Metabolites detected in mouse serum by negative-mode LC-MS in a diabetic cardiomyopathy model

Serum was collected from mice fed standard chow and from mice given a high-fat diet followed by streptozotocin, a toxin that destroys insulin-producing beta cells, to model diabetic cardiomyopathy. The study centres on indole-3-propionic acid, a tryptophan breakdown product made by gut bacteria that is proposed to protect the heart through AhR/Nrf2 antioxidant signalling. The metabolites listed here were identified in negative ion mode, which favours acids, sulfated conjugates and fatty acids.

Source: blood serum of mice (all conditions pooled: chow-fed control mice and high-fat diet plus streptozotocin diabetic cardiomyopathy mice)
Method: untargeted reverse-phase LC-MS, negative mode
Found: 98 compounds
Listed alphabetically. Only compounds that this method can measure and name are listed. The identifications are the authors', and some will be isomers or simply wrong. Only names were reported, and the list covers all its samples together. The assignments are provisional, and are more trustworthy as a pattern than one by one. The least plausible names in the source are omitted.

12,13-DiHOME; 12-HETE; 13-HODE; 2-Hydroxy-3-methylpentanoic acid; 2-Hydroxyisocaproic acid; 2-Oxoadipic acid; 3,7-Dihydroxycholanoic acid; 3-(3-Hydroxyphenyl)propionic acid sulfate; 3-Hydroxy-3-methylglutaric acid; 3-Hydroxybutyric acid; 3-Hydroxydecanoic acid; 3-Hydroxydodecanoic acid; 3-Hydroxyisovaleric acid; 3-Hydroxymyristic acid; 3-Methyl-2-oxobutanoic acid; 3-Methylcrotonylglycine; 4-Ethylphenyl sulfate; 4-Hydroxybenzoic acid; 4-Methylcatechol sulfate; 4-Pyridoxic acid; 5-Hydroxyindoleacetic acid; 9,10-EpOME; Acetylglycine; Adrenic acid; Ala-Gly; Allantoin; alpha-D-Glucose.
alpha-Linolenic acid; Arachidonic acid; Aspartic acid; Azelaic acid; Benzoic acid; beta-Muricholic acid; Butyrylglycine; Capric acid; Chenodeoxycholic acid; Cholesterol sulfate; Citric acid; Daidzein 4'-sulfate; Deoxyuridine; Dihomo-gamma-linolenic acid; Docosahexaenoic acid; Docosapentaenoic acid; Dodecanedioic acid; EPA; Gluconic acid; Glucuronic acid; Glutamine; Glutaric acid; Glycolic acid; Hexadecanedioic acid; Hexanoylglycine; Hippuric acid; Hydroxyphenyllactic acid.
Indole-3-propionic acid; Indolelactic acid; Indoxyl sulfate; Isovalerylglycine; Ketoleucine; Lauric acid; Linoleic acid; LPC 16:0; LPE 16:0; Malic acid; Methionine sulfoxide; Myristic acid; N-Acetylphenylalanine; N2-Acetylornithine; Nonanoic acid; p-Cresol sulfate; Palmitoleic acid; Pantoic acid; PC 16:0_20:4; Pentadecanoic acid; Phenol sulfate; Phenylacetic acid; Phenyllactic acid; PI 18:0_20:4; PI 18:1_20:4; PI 36:4; Proline.
Pseudouridine; Pyruvic acid; Sebacic acid; Stearic acid; Suberic acid; Succinic acid; Taurine; Taurocholic acid; Taurodeoxycholic acid; Threonic acid; Thymidine; Uracil; Ureidopropionic acid; Uric acid; Uridine; Ursodeoxycholic acid; Xanthine.

Indole-3-propionic acid itself was detected, alongside other products of gut microbial metabolism such as indoxyl sulfate, p-cresol sulfate, phenol sulfate and hippuric acid. The bile acids include beta-muricholic acid, a form typical of rodents, and daidzein 4'-sulfate most likely comes from soy in the feed. Free fatty acids and oxidised linoleic and arachidonic acid products such as 12,13-DiHOME, 13-HODE and 12-HETE make up a large part of the list.